Title: Metabolite changes under phosphorus stress in the coccolithophore Gephyrocapsa oceanica

Gephyrocapsa oceanica is a calcifying haptophyte that forms coastal blooms. For phosphorus stress, cultures were grown with 100 µM nitrate and no added phosphate. They were harvested once growth had slowed relative to replete controls (100 µM nitrate, 6 µM phosphate), which were taken in exponential phase. Intracellular metabolites were measured by targeted LC-MS and expressed per cell.

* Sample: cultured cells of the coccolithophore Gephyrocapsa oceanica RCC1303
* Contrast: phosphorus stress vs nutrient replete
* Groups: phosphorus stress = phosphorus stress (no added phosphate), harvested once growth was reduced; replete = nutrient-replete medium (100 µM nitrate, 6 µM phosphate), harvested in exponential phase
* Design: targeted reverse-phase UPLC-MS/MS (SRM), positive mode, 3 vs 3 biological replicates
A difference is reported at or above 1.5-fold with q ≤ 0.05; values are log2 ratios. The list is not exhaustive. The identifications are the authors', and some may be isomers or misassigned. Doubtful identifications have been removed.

Of 66 compounds tested, 8 were higher and 5 lower in “phosphorus stress” than in “replete”.

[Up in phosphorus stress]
Metabolite	Log2 fold change	Same direction in
Deoxyadenosine	+3.8	3/3
Methionine	+3.6	3/3
Riboflavin	+2.7	3/3
Deoxycytidine	+2.5	3/3
Thiamine	+2.4	3/3
Cytidine	+2.1	3/3
Sucrose	+1.9	3/3
Uracil	+1.4	3/3

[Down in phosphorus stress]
Molecule	Log2 fold change	Same direction in
UMP	-5.7	3/3
Guanine	-3.4	3/3
Cytosine	-1.9	3/3
4-Amino-5-aminomethyl-2-methylpyrimidine	-1.6	3/3
4-Amino-5-hydroxymethyl-2-methylpyrimidine	-1.1	3/3

UMP, a phosphorylated nucleotide, drops sharply under phosphorus stress. Several unphosphorylated nucleosides rise, including deoxyadenosine, deoxycytidine and cytidine. Methionine and thiamine are also markedly higher.